== PG 38:6 ==

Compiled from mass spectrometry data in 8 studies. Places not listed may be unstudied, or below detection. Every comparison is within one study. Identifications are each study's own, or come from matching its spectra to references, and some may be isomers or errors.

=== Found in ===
* brain (Eleutheronema tetradactylum) [1 study]
* HL-60 cells (Homo sapiens) [1 study]
* heart left ventricle (Homo sapiens) [1 study]
* gastrocnemius muscle (Mus musculus) [1 study]
* heart (Mus musculus) [1 study]
* inner ear (Mus musculus) [1 study]
* brown adipose tissue (Mus musculus) [1 study]
* liver (Mus musculus) [1 study]